**Cer 34:1**

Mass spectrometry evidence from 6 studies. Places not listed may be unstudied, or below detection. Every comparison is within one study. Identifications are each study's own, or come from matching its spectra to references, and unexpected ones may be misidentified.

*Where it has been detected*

• breast cancer cell lines (Homo sapiens)  1 study
• neuroblastoma PDX-derived organoid cells (Homo sapiens)  1 study
• blood plasma (Homo sapiens)  1 study
• blood serum (Homo sapiens)  1 study
• ovary (Mytilus edulis)  1 study
• testis (Mytilus edulis)  1 study
• liver (Rattus norvegicus)  1 study